25-Hydroxyvitamin D3

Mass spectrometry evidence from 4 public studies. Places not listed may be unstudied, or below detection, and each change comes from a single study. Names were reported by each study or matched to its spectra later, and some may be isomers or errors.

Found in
• blood serum (Homo sapiens)  2 studies
• blood plasma (Homo sapiens)  1 study
• blood serum (Sus scrofa)  1 study